Title: Polar metabolites of young wild-type Ailsa Craig tomato fruit, 15 days after anthesis

Developing fruit of the wild-type tomato cultivar Ailsa Craig were harvested 15 days after flowering, well before ripening begins. They were frozen, dried and extracted with aqueous ethanol, and the extracts were profiled by reversed-phase liquid chromatography–tandem mass spectrometry in negative ion mode. This mode and extraction favour acids, sugars, amino acids and nucleosides over lipids and carotenoids.

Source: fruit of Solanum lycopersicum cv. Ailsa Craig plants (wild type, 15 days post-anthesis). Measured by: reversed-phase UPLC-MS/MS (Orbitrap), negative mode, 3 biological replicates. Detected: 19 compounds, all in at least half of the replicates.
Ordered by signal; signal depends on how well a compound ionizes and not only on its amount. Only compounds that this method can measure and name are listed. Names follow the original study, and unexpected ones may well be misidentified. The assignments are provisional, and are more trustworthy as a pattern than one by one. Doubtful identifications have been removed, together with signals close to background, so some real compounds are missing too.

1. Citric acid
2. Sucrose
3. Malic acid
4. Quinic acid
5. Gluconic acid
6. Chlorogenic acid
7. Glutamic acid
8. Aspartic acid
9. Pyroglutamic acid
10. Serine
11. 2-Oxoglutaric acid
12. Alanine
13. Arginine
14. 4-O-beta-D-Glucosyl-4-coumaric acid
15. Histidine
16. Caffeic acid 3-glucoside
17. Guanosine
18. Uridine
19. Adenosine

Citric and malic acids, the main organic acids of tomato fruit, lead the list together with sucrose. Quinic acid and chlorogenic acid (caffeoylquinic acid) rank high, reflecting active phenylpropanoid metabolism in young fruit. Glucosylated hydroxycinnamic acids and several amino acids and nucleosides are also present.